# Metabolites in untreated IACS-010759-resistant ER+ breast cancer bone-metastasis xenografts in nude mice (1 to 362 of 724)

These are untreated tumours from a patient-derived xenograft model, established from a spinal bone metastasis of oestrogen receptor-positive breast cancer that progressed under endocrine therapy and grown in the interscapular fat pad of female Swiss nude mice. They served as controls in a study of IACS-010759, an inhibitor of mitochondrial respiratory complex I, and this model's tumours kept growing under the drug. Whole tumour pieces were extracted with methanol and profiled by untargeted liquid chromatography–mass spectrometry.

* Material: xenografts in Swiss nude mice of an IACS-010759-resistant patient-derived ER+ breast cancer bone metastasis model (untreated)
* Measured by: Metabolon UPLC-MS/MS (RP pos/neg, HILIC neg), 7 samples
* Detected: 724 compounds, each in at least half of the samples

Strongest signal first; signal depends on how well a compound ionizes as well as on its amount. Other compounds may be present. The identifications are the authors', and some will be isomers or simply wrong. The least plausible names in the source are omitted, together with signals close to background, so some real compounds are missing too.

| name | found in |
| --- | --- |
| Glutamic acid | 7/7 |
| Creatine | 7/7 |
| Glutamine | 7/7 |
| Proline | 7/7 |
| CAR 2:0 | 7/7 |
| Lysine | 7/7 |
| Arginine | 7/7 |
| Glutathione | 7/7 |
| Choline | 7/7 |
| Glycerophosphocholine | 7/7 |
| Methionine | 7/7 |
| Palmitic acid | 7/7 |
| Carnitine | 7/7 |
| Leucine | 7/7 |
| Stearic acid | 7/7 |
| CAR 4:0 | 7/7 |
| Phenylalanine | 7/7 |
| Valine | 7/7 |
| Oleic acid or Vaccenic acid | 7/7 |
| Alanine | 7/7 |
| Isoleucine | 7/7 |
| Threonine | 7/7 |
| 5-Aminovaleric acid betaine | 7/7 |
| Lactic acid | 7/7 |
| Taurine | 7/7 |
| Nicotinamide | 7/7 |
| Betaine | 7/7 |
| Aspartic acid | 7/7 |
| Phosphocholine | 7/7 |
| PC 18:0_18:1 | 7/7 |
| PC 16:0_18:1 | 7/7 |
| PC 16:0_18:2 | 7/7 |
| Pantothenic acid | 7/7 |
| AMP | 7/7 |
| Linoleic acid | 7/7 |
| PC 18:0_18:2 (tentative) | 7/7 |
| Citrulline | 7/7 |
| N-Acetylaspartic acid | 7/7 |
| Glycine | 7/7 |
| Asparagine | 7/7 |
| Tyrosine | 7/7 |
| Tryptophan | 7/7 |
| Phosphate | 7/7 |
| Malic acid | 7/7 |
| Serine | 7/7 |
| Threonic acid | 7/7 |
| SM 34:1;O2 | 7/7 |
| CAR 3:0 | 7/7 |
| Ascorbic acid | 7/7 |
| Erythronic acid (tentative) | 7/7 |
| Cystathionine | 7/7 |
| Glycerophosphoethanolamine | 7/7 |
| trans-4-Hydroxyproline | 7/7 |
| Glutathione disulfide | 7/7 |
| Succinic acid | 7/7 |
| PC 16:0_16:1 (tentative) | 7/7 |
| Ornithine | 7/7 |
| PC 16:0_20:4 | 7/7 |
| Cer 18:1;O2/16:0 | 7/7 |
| Phosphoethanolamine | 7/7 |
| PC 18:1_18:1 | 7/7 |
| Cysteine | 7/7 |
| PE 18:0_18:2 (tentative) | 7/7 |
| myo-Inositol | 7/7 |
| Urea | 7/7 |
| Deoxycarnitine | 7/7 |
| PS 18:0_18:2 | 7/7 |
| N-Acetylputrescine | 7/7 |
| Pipecolic acid | 7/7 |
| SM 18:0;O2/16:0 (tentative) | 7/7 |
| PC 18:0_20:4 | 7/7 |
| SM 18:1;O2/24:1 or SM 18:2;O2/24:0 (tentative) | 7/7 |
| CAR 18:0 | 7/7 |
| CAR 5:0 | 7/7 |
| beta-Citrylglutamic acid | 7/7 |
| ADMA or SDMA | 7/7 |
| 3-Methylhistidine | 7/7 |
| Methyl phosphate | 7/7 |
| Citric acid | 7/7 |
| Cytidine | 7/7 |
| PE 18:0_18:1 | 7/7 |
| PC 18:2_18:2 | 7/7 |
| CAR 16:0 | 7/7 |
| Stachydrine | 7/7 |
| PS 18:0_18:1 | 7/7 |
| Thioproline | 7/7 |
| LPC 18:0 | 7/7 |
| Ergothioneine | 7/7 |
| Docosahexaenoic acid | 7/7 |
| LPC 16:0 | 7/7 |
| IMP | 7/7 |
| Pyroglutamic acid | 7/7 |
| Palmitoleic acid | 7/7 |
| FA 20:1 | 7/7 |
| PC 16:0_22:6 | 7/7 |
| Hypotaurine | 7/7 |
| Creatinine | 7/7 |
| Glyceric acid | 7/7 |
| Uridine | 7/7 |
| N6-Methyllysine | 7/7 |
| 5'-Methylthioadenosine | 7/7 |
| Inosine | 7/7 |
| PE 18:1_18:2 (tentative) | 7/7 |
| Homostachydrine (tentative) | 7/7 |
| Hypoxanthine | 7/7 |
| PE 18:0_20:4 | 7/7 |
| PE 18:1_18:1 | 7/7 |
| Fumaric acid | 7/7 |
| Xanthine | 7/7 |
| N6,N6,N6-Trimethyllysine | 7/7 |
| GMP | 7/7 |
| Myristic acid | 7/7 |
| Cholesterol | 7/7 |
| MG 18:1 | 7/7 |
| Histidine | 7/7 |
| CAR 4:0;OH | 7/7 |
| LPI 18:0 | 7/7 |
| CAR 18:1 | 7/7 |
| Adenosine | 7/7 |
| Guanidoacetic acid | 7/7 |
| Trimethylamine N-oxide | 7/7 |
| 3-Hydroxy-3-methylglutaric acid | 7/7 |
| Trigonelline | 7/7 |
| FA 20:2 | 7/7 |
| 4-Acetamidobutanoic acid | 7/7 |
| PE P-16:0/18:1 (tentative) | 7/7 |
| PC 16:0_16:0 | 7/7 |
| PE P-16:0/20:4 (tentative) | 7/7 |
| UDP-glucuronic acid | 7/7 |
| Spermidine | 7/7 |
| CMP | 7/7 |
| 2-Hydroxypalmitic acid | 7/7 |
| PE P-18:0/18:1 | 7/7 |
| UDP-N-acetylglucosamine or UDP-N-acetylgalactosamine | 7/7 |
| Sphingosine | 7/7 |
| Cys-Gly | 7/7 |
| 2-Hydroxyglutaric acid | 7/7 |
| Arachidic acid | 7/7 |
| PI 18:0_18:1 (tentative) | 7/7 |
| UMP | 7/7 |
| FA 20:3 | 7/7 |
| 3-Hydroxyisobutyric acid | 7/7 |
| Cer 18:0;O2/16:0 | 7/7 |
| Ethylmalonic acid | 7/7 |
| PE P-18:0/20:4 (tentative) | 7/7 |
| SM 18:1;O2/22:0 (tentative) | 7/7 |
| SM 36:0;O2 (tentative) | 7/7 |
| MG 18:2 | 7/7 |
| MG 16:0 | 7/7 |
| PE 16:0_18:1 | 7/7 |
| Argininosuccinic acid | 7/7 |
| N1-Acetylspermidine or N8-Acetylspermidine | 7/7 |
| PI 18:0_20:4 | 7/7 |
| HexCer 18:1;O2/16:0 | 7/7 |
| PE P-16:0/18:2 (tentative) | 7/7 |
| LPE 18:0 | 7/7 |
| N-Acetylaspartylglutamic acid | 7/7 |
| PC 18:0_22:6 | 7/7 |
| Methionine sulfoxide | 7/7 |
| CAR 14:0 | 7/7 |
| LPC 18:1 | 7/7 |
| beta-Alanine | 6/7 |
| SM 18:1;O2/16:0;O (tentative) | 7/7 |
| Heptadecanoic acid | 7/7 |
| Dimethylglycine | 7/7 |
| Phytosphingosine | 7/7 |
| FA 22:4 | 7/7 |
| PC 18:1_22:6 (tentative) | 7/7 |
| FA 22:1 | 7/7 |
| Sulfate (tentative) | 7/7 |
| PI 16:0_18:1 (tentative) | 7/7 |
| 3-Hydroxyisovalerylcarnitine | 7/7 |
| FA 22:5 | 7/7 |
| PC 18:2_20:4 (tentative) | 7/7 |
| Hexose diphosphate | 7/7 |
| UDP | 7/7 |
| PI 18:0_18:2 | 7/7 |
| gamma-Glu-Gln | 7/7 |
| N6,N6-Dimethyllysine | 7/7 |
| 4-(Methylamino)butanoic acid | 7/7 |
| PE 18:1_20:4 (tentative) | 7/7 |
| N,N-Dimethylalanine | 7/7 |
| LPE P-18:0 (tentative) | 7/7 |
| PC 14:0_16:0 | 7/7 |
| LPI 18:1 | 7/7 |
| SM 18:1;O2/24:0 | 7/7 |
| S-Adenosylmethionine | 7/7 |
| SM 42:3;O2 (tentative) | 7/7 |
| Glycerol 3-phosphate | 7/7 |
| PC 16:0_18:0 | 7/7 |
| CAR 18:2 (tentative) | 7/7 |
| S-(1,2-Dicarboxyethyl)glutathione | 7/7 |
| SM 18:1;O2/18:0 | 7/7 |
| N5-Acetylornithine | 7/7 |
| 1-Methylnicotinamide | 7/7 |
| gamma-Glu-Glu | 7/7 |
| Adenylosuccinic acid | 7/7 |
| N-Acetylmethionine | 7/7 |
| S-Adenosylhomocysteine | 7/7 |
| Putrescine | 7/7 |
| ADP | 7/7 |
| Heme | 7/7 |
| CAR 20:0 (tentative) | 7/7 |
| N-Monomethylarginine | 7/7 |
| LPI 16:0 | 7/7 |
| SM 18:2;O2/16:0 or SM 18:1;O2/16:1 (tentative) | 7/7 |
| Pentadecanoic acid | 7/7 |
| LPE P-16:0 (tentative) | 7/7 |
| SM 38:1;O2 (tentative) | 7/7 |
| N-Acetylalanine | 7/7 |
| CAR 16:1 (tentative) | 7/7 |
| PE 16:0_20:4 (tentative) | 7/7 |
| PS 16:0_18:1 | 7/7 |
| PS 18:0_20:4 | 7/7 |
| PC P-16:0/18:1 (tentative) | 7/7 |
| Indoxyl sulfate | 7/7 |
| LPE 18:0 (tentative) | 7/7 |
| LPG 18:1 (tentative) | 7/7 |
| 5-Aminopentanoic acid | 7/7 |
| LPE 20:4 (tentative) | 7/7 |
| N1,N8-Diacetylspermidine (tentative) | 7/7 |
| FA 18:3 | 7/7 |
| LPE 18:1 | 7/7 |
| Cer 18:1;O2/18:0 (tentative) | 7/7 |
| 2-Hydroxybehenic acid | 7/7 |
| Adenine | 7/7 |
| Gulonic acid (tentative) | 7/7 |
| Glucose | 7/7 |
| 4-Guanidinobutanoic acid | 7/7 |
| 3-Hydroxybutyric acid | 7/7 |
| 1-Methylhistamine | 7/7 |
| Uric acid | 7/7 |
| Succinylcarnitine | 7/7 |
| Spermine | 7/7 |
| SM 35:1;O2 | 7/7 |
| gamma-Glu-Cys | 7/7 |
| PC P-16:0/18:2 (tentative) | 7/7 |
| Cer 42:3;O2 (tentative) | 7/7 |
| PE 18:2_18:2 (tentative) | 7/7 |
| Histamine | 6/7 |
| Methyl glucopyranoside | 7/7 |
| Guanine | 7/7 |
| Capric acid | 7/7 |
| N-Acetylthreonine | 7/7 |
| CAR 6:0 | 7/7 |
| PG 16:0_18:1 | 7/7 |
| Pseudouridine | 7/7 |
| Sphinganine | 7/7 |
| N-Acetylneuraminic acid | 7/7 |
| Allantoin | 7/7 |
| SM 33:1;O2 (tentative) | 7/7 |
| Phenol sulfate | 7/7 |
| S-Methylglutathione | 7/7 |
| gamma-Glu-Gly | 7/7 |
| Mead acid | 7/7 |
| N-Acetylserine | 7/7 |
| FA 17:1 | 7/7 |
| 2-Hydroxynervonic acid (tentative) | 7/7 |
| alpha-Tocopherol | 7/7 |
| FA 19:1 | 7/7 |
| Lauric acid | 7/7 |
| 3-Ureidopropionic acid | 7/7 |
| Maltose | 7/7 |
| 5-Hydroxylysine | 7/7 |
| EPA | 7/7 |
| Cysteine-glutathione disulfide | 7/7 |
| 4-Hydroxyphenyllactic acid | 7/7 |
| CAR 20:1 (tentative) | 7/7 |
| Pro-Hyp | 7/7 |
| Glycerol | 7/7 |
| SM 41:2;O2 (tentative) | 7/7 |
| Ophthalmic acid | 7/7 |
| PC P-16:0/16:0 (tentative) | 7/7 |
| N-Acetylglutamic acid | 7/7 |
| Guanosine | 7/7 |
| Aconitic acid | 7/7 |
| Orotic acid | 7/7 |
| 1,5-Anhydroglucitol | 7/7 |
| GDP | 7/7 |
| Caprylic acid | 7/7 |
| Lyxonic acid | 7/7 |
| Urocanic acid | 7/7 |
| NAD+ | 7/7 |
| PE 16:0_22:6 (tentative) | 7/7 |
| Imidazolelactic acid | 7/7 |
| HexCer 18:1;O2/18:0 | 7/7 |
| Benzoic acid | 7/7 |
| PE 18:0_22:6 (tentative) | 7/7 |
| LPC 18:2 | 7/7 |
| Uracil | 7/7 |
| SM 18:1;O2/14:0 or SM 16:1;O2/16:0 (tentative) | 7/7 |
| Ribonic acid | 7/7 |
| LPC 16:0 (tentative) | 7/7 |
| 2-Oxoglutaric acid | 7/7 |
| SM 18:1;O2/22:1 or SM 18:2;O2/22:0 or SM 16:1;O2/24:1 (tentative) | 7/7 |
| UDP-glucose | 7/7 |
| LPE 16:0 | 7/7 |
| Methylsuccinic acid | 7/7 |
| SM 18:1;O2/23:0 (tentative) | 7/7 |
| SM 38:0;O2 (tentative) | 7/7 |
| Nonadecanoic acid | 7/7 |
| N-Stearoyltaurine | 7/7 |
| CAR 14:1 (tentative) | 7/7 |
| PE 18:1_22:6 (tentative) | 7/7 |
| HexCer 18:1;O2/24:1 (tentative) | 7/7 |
| CAR 17:0 (tentative) | 7/7 |
| C-Glycosyltryptophan | 7/7 |
| 3-Aminoisobutyric acid | 7/7 |
| Imidazolepropionic acid | 7/7 |
| LPG 18:2 (tentative) | 7/7 |
| N6-Carboxymethyllysine | 7/7 |
| Glycerophosphoglycerol | 7/7 |
| Betaine aldehyde | 7/7 |
| LPI 20:4 (tentative) | 7/7 |
| Homoarginine | 7/7 |
| FA 22:2 | 7/7 |
| Pro-Gly | 7/7 |
| PI 18:1_18:1 | 7/7 |
| gamma-Glu-Met | 7/7 |
| Succinyladenosine | 7/7 |
| Homocysteine | 7/7 |
| Cer 18:2;O2/16:0 (tentative) | 7/7 |
| Sarcosine | 7/7 |
| PI 16:0_16:0 (tentative) | 7/7 |
| Maltotriose | 7/7 |
| 2-Hydroxy-3-methylbutyric acid | 7/7 |
| LPS 18:2 (tentative) | 7/7 |
| LPS 18:1 | 7/7 |
| Fructoselysine | 7/7 |
| 1-Methyladenosine | 7/7 |
| CAR 8:0 | 7/7 |
| FAD | 7/7 |
| LPI 18:2 (tentative) | 7/7 |
| Cer 18:1;O2/16:0;OH | 7/7 |
| Thiamine | 7/7 |
| LPS 18:0 (tentative) | 7/7 |
| PI 18:1_20:4 (tentative) | 7/7 |
| PC 14:0_20:4 (tentative) | 7/7 |
| Deoxycytidine | 7/7 |
| CAR 12:0 | 7/7 |
| CoA-glutathione (tentative) | 7/7 |
| AICAR | 7/7 |
| Kynurenine | 7/7 |
| N-Formylmethionine | 7/7 |
| SM 18:0;O2/22:0 (tentative) | 7/7 |
| Coenzyme A | 7/7 |
| HexCer 18:1;O2/22:0 (tentative) | 7/7 |
| PI 16:0_20:4 (tentative) | 7/7 |
| PC 18:2_18:3 (tentative) | 7/7 |
| N-Acetyltaurine | 7/7 |
| Phenylacetylglycine | 7/7 |
| LPE 18:2 (tentative) | 7/7 |
| Malonic acid | 7/7 |
| Cer 18:2;O2/18:0 (tentative) | 7/7 |
| 1-Methyl-4-imidazoleacetic acid | 7/7 |
| CAR 16:0;OH | 7/7 |
| CDP | 7/7 |
| N-Acetylhistidine | 7/7 |
| Dihydroxyacetone phosphate | 5/7 |
| CAR 20:4 | 7/7 |
| dTMP | 7/7 |
| N-palmitoyl-deoxysphinganine | 7/7 |

The list is led by free amino acids, chiefly glutamate, glutamine and proline, along with creatine, acetylcarnitine and choline compounds, as expected of a solid tumour. Reduced glutathione ranks high, and its oxidised form and cystathionine also appear. Because the tumour contains mouse stroma and blood, metabolites cannot be assigned to human cancer cells or host tissue.